TG 18:0_34:1

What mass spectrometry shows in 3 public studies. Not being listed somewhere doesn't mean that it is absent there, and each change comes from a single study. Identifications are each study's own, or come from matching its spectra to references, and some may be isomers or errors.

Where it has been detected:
  N/TERT-1 cells (Homo sapiens); 1 study
  EO771 cells (Mus musculus); 1 study

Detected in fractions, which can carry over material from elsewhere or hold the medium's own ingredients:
  BV-2 cells, culture medium (Mus musculus); 1 study

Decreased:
  mouse EO771 breast cancer cells | palmitoleic acid (5 µM, 2 days) vs DMSO | 3.1-fold (n=3)